## Umbelliferone sulfate

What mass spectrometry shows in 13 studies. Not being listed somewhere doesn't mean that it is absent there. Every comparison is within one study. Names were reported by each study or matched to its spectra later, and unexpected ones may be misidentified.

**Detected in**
blood plasma (Homo sapiens)  8 studies
blood serum (Homo sapiens)  3 studies
urine (Homo sapiens)  2 studies

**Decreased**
transplant recipients at acute GVHD onset vs healthy sibling donors — human EDTA blood plasma from adults in HLA-identical sibling stem cell transplant pairs — 3.6× (n=26)